Isopentanol

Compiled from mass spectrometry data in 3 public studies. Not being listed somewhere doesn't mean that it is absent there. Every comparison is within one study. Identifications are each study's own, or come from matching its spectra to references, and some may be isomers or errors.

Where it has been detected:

- feces (Homo sapiens) — 1 study
- cheese (Ovis aries with Penicillium roqueforti) — 1 study
- wine (Vitis vinifera with Saccharomyces cerevisiae with Torulaspora delbrueckii with Lachancea thermotolerans with Pichia kluyveri with Metschnikowia pulcherrima with Starmerella bacillaris with Kazachstania aerobia) — 1 study